Metabolites in cell-free filtrates of Pseudomonas strain RL11 grown in Brassica rapa var. perviridis root apoplastic fluid

Apoplastic fluid, the liquid in the cell-wall spaces outside plant cells, was extracted from the roots of hydroponically grown Brassica rapa var. perviridis seedlings and used as the culture medium for Pseudomonas strain RL11. This root-associated isolate eases the stress caused by the sulfonylurea herbicide nicosulfuron in this plant, although it does not degrade the herbicide. Cell-free filtrates were collected at the lag, exponential, stationary and death phases of bacterial growth and profiled by reverse-phase LC-MS/MS. The names below cover all growth phases together.

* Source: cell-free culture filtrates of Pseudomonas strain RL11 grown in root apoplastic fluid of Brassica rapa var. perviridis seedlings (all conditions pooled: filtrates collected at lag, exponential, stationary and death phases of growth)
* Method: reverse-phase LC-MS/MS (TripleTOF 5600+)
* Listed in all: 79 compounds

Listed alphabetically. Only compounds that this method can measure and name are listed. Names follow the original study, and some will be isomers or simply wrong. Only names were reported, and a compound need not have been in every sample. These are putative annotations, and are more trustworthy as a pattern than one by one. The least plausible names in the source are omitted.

* 2'-O-Methylguanosine
* 2-Hydroxyphenylacetic acid
* 3-Hydroxyvaleric acid
* 4-Guanidinobutanoic acid
* 4-Hydroxyphenyllactic acid
* 4-Hydroxyproline
* 4-Hydroxyquinoline
* 4-Pyridoxic acid
* 5'-Methylthioadenosine
* Adenine
* Adenosine
* AMP
* Arginine
* Carnitine
* Citramalic acid
* Citric acid
* Cyclo(Gly-Pro)
* Cyclo(Leu-Pro)
* Cyclo(Pro-Tyr)
* Cytidine
* Diaminopimelic acid
* FA 18:3
* Glucose 1-phosphate
* Glutamic acid
* Gly-Pro
* Glyceric acid
* GMP
* Guanine
* Guanosine
* Hypoxanthine
* IMP
* Indole-3-acetic acid
* Indole-3-carboxaldehyde
* Indole-3-propionic acid
* Isopentenyladenine
* Itaconic acid
* Kynurenic acid
* Leu-Leu
* Linoleic acid
* LPC 18:0
* LPC 18:1
* LPC 18:2
* LPC 18:3
* LPE 18:2
* LPE 18:3
* Lysine
* Malic acid
* Mannose
* Methionine
* N-Acetylaspartic acid
* N-Acetylmethionine
* N-Acetylphenylalanine
* N-Acetyltryptophan
* N-Feruloyltyramine
* N2,N2-Dimethylguanosine
* NAD+
* Nicotinic acid
* Oleic acid
* Pantethine
* Pantothenic acid
* Phenylalanine
* Proline
* Pseudouridine
* Pyridoxine
* Pyroglutamic acid
* Riboflavin
* S-Adenosylhomocysteine
* Ser-Leu
* Spermine
* Sucrose
* Threonine
* Thymine
* Trigonelline
* Tryptophan
* Uracil
* Uridine
* Valine
* Xanthine
* Xanthosine

The filtrates contain compounds that are typical of plant tissue, such as N-feruloyltyramine, trigonelline, sucrose and several 18-carbon lysophospholipids, alongside nucleosides, nucleotides, amino acids and cyclic dipeptides. Diaminopimelic acid, a building block of bacterial peptidoglycan, is also detected. Because the medium itself is plant fluid, a compound on this list may come from the host, the bacterium or both.